**Lipid profiles of human OVCAR-8 cells lacking MMD or edited for MBOAT7, with matched controls**

MBOAT7, also called LPIAT1, attaches arachidonic acid and related polyunsaturated chains to lysophosphatidylinositol. MMD is a Golgi scaffold protein that the study proposes brings MBOAT7 together with the fatty acid-activating enzyme ACSL4. The four OVCAR-8 ovarian carcinoma groups are a non-targeting guide control, an MMD knockout clone, an empty-vector control with a non-targeting guide, and an empty-vector population edited with an MBOAT7 guide.

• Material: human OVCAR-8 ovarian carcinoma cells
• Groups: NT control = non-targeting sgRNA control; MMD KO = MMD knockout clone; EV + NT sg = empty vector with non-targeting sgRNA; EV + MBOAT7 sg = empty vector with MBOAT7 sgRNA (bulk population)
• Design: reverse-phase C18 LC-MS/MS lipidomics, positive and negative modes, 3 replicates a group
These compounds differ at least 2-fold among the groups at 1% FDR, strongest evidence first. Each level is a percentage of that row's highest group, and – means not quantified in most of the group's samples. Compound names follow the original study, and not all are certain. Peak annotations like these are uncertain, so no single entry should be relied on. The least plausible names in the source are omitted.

| Molecule | NT control | MMD KO | EV + NT sg | EV + MBOAT7 sg |
| --- | --- | --- | --- | --- |
| PI 18:0_22:5 | 100 | 6 | 83 | 17 |
| PE 18:0_20:3 | 100 | 17 | 81 | 37 |
| TG 18:1_18:2_22:6 | 21 | 100 | 32 | 24 |
| PE P-16:0_20:3 | 100 | 28 | 54 | 73 |
| DG 18:0_20:4 | 82 | 31 | 100 | 26 |
| PI 18:1_20:4 | 90 | 41 | 100 | 34 |
| PI 18:0_20:3 | 79 | 28 | 100 | 24 |
| PE 16:0_22:6 | 63 | 32 | 72 | 100 |
| PE 16:0_20:4 | 56 | 36 | 67 | 100 |
| TG 16:0_18:1_20:4 | 39 | 100 | 37 | 45 |
| PE P-18:0_20:3 | 84 | 37 | 75 | 100 |
| TG 18:1_18:1_22:6 | 41 | 100 | 45 | 35 |
| TG 18:0_18:1_20:1 | 95 | 37 | 43 | 100 |
| TG 16:0_18:1_22:6 | 43 | 100 | 52 | 45 |
| PE 18:1_18:2 | 34 | 100 | 54 | 60 |
| PI 16:0_18:1 | 36 | 100 | 26 | 69 |
| PS 18:0_20:3 | 66 | 25 | 100 | 38 |
| CE 20:4 | 38 | 100 | 60 | 74 |
| PI 18:0_22:6 | 74 | 40 | 80 | 100 |
| PE 18:1_22:4 | 48 | 100 | 61 | 56 |
| TG 16:0_18:0_18:1 | 81 | 46 | 42 | 100 |
| PI 18:1_18:1 | 57 | 84 | 42 | 100 |

PI 18:0_22:5, PE 18:0_20:3 and PI 18:0_20:3 are lowest in the MMD knockout and in the MBOAT7-edited cells and highest in their respective controls. This pattern matches the shared role proposed for the two proteins in loading polyunsaturated chains into phospholipids. Several triglycerides carrying 22:6 or 20:4 chains, as well as CE 20:4, peak only in the MMD knockout, which is a single clone.